## Asn-Thr

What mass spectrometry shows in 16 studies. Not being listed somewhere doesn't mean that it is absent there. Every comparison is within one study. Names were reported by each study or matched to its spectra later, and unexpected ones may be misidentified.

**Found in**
* feces (Homo sapiens): 3 studies
* whole body (Anopheles coluzzii with Plasmodium falciparum): 1 study
* midgut (Bombyx mori): 1 study
* whole larva (Bombyx mori): 1 study
* larva (Danio rerio): 1 study
* jejunal contents (Gallus gallus): 1 study
* intestinal contents (Micropterus salmoides): 1 study
* feces (Mus musculus): 1 study
* gut contents (Mus musculus): 1 study
* intestinal contents (Mus musculus): 1 study
* intestinal contents (Mus musculus with Escherichia coli): 1 study
* colon contents (Mus musculus): 1 study
* colon (Rattus norvegicus): 1 study
* cultured cells (Saccharomyces cerevisiae): 1 study
* intestine (Seriola dumerili): 1 study
* intestinal contents (Siniperca chuatsi): 1 study